**FAD in cells of a co-evolved versus parental Lactiplantibacillus plantarum strain (isolate E6)**

Lactiplantibacillus plantarum was co-evolved with a riboflavin-auxotrophic Saccharomyces cerevisiae strain (RIB4 and RIB5 deleted) in a medium without riboflavin, which selects for bacteria that release the vitamin. An isolate from this experiment was then grown alone next to the parental strain in chemically defined medium with amino acids. Washed cells were analysed by HILIC LC-MS in negative mode.

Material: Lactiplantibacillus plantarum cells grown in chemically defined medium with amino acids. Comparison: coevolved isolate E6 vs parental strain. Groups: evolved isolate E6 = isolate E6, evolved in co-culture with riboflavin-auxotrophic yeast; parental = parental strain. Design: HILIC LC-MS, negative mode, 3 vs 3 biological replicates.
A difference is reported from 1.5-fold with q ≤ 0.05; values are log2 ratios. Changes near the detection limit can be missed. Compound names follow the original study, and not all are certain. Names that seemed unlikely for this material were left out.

Of 6 compounds compared, 1 was higher and none lower in “evolved isolate E6” than in “parental”.

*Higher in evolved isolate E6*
molecule	log2 fold change	replicates agreeing
FAD	+2.6	3/3

FAD, the flavin cofactor made from riboflavin via FMN, is higher in the evolved isolate. The same tendency appears in other independently evolved isolates, which fits a shared outcome of selection for vitamin supply.